## Polar metabolites in potato tubers on CE3130 rootstocks under a late-maturing versus an early-maturing scion (Solanum tuberosum)

CE3130 rootstocks were grafted with a scion of either the late-maturing diploid line CE3027 or CE3130 itself. The scion's leaves supply assimilates to tubers that form on the rootstock. Tubers were harvested at the end of the scion's vegetation period, so those under the late-maturing scion were collected later. Polar metabolites were measured by gas chromatography-mass spectrometry.

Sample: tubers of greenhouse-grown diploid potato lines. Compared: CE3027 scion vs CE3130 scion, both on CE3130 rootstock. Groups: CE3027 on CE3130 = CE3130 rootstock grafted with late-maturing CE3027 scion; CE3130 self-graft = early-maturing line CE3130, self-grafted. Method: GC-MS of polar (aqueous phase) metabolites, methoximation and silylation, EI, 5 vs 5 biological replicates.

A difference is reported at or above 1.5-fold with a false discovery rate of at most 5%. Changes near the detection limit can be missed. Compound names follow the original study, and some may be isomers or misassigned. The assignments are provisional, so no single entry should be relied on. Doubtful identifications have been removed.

Of 61 compounds compared, 14 were higher and 15 lower in “CE3027 on CE3130” than in “CE3130 self-graft”.

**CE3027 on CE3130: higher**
Glucose: 38x, 5/5 agree, q=1e-07; Galactinol: 25x, 5/5 agree, q=1e-09; myo-Inositol: 9.7x, 5/5 agree, q=2e-09; Fructose: 8x, 5/5 agree, q=2e-06; Tyrosine: 6.1x, 5/5 agree, q=0.0001; Glucuronic acid: 5.9x, 5/5 agree, q=8e-08; Glucaric acid: 3.3x, 5/5 agree, q=0.0005; 3-Deoxyhexonic acid: 2.7x, 5/5 agree, q=3e-06; Tryptophan: 2.3x, 5/5 agree, q=0.0009; Gluconolactone: 2.1x, 5/5 agree, q=0.0009; Methionine: 1.9x, 5/5 agree, q=0.05; Malic acid: 1.8x, 5/5 agree, q=5e-05; Caffeic acid: 1.7x, 5/5 agree, q=0.007; Sorbitol: 1.5x, 5/5 agree, q=0.005.

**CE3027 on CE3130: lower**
Glutamine: 7.5x, 5/5 agree, q=7e-08; Pipecolic acid: 5.2x, 5/5 agree, q=1e-07; 3-Amino-2-piperidone: 5.1x, 5/5 agree, q=4e-07; Dihydrouracil: 2.9x, 5/5 agree, q=1e-06; Histidine: 2.7x, 2/2 agree, q=0.004; Asparagine: 2.6x, 5/5 agree, q=7e-06; Serine: 2.4x, 5/5 agree, q=3e-06; Threonine: 2.2x, 5/5 agree, q=2e-06; beta-Alanine: 2.2x, 5/5 agree, q=0.0001; Glutamic acid: 2x, 5/5 agree, q=5e-05; Lysine: 2x, 5/5 agree, q=0.01; cis-Aconitic acid: 1.9x, 5/5 agree, q=0.0005.
4-Hydroxybutyric acid: 1.8x, 5/5 agree, q=0.009; 2-Pyrrolidinone: 1.6x, 4/5 agree, q=0.05; Urea: 1.5x, 4/5 agree, q=0.04.

Glucose, fructose, galactinol and myo-inositol are much higher in tubers under the CE3027 scion. Glutamine, pipecolic acid, asparagine and several other amino acids are lower. The changes in galactinol, myo-inositol, glutamine and asparagine mirror the difference between the two intact lines, which fits compounds moving from the scion's leaves. The later harvest of these tubers may also contribute.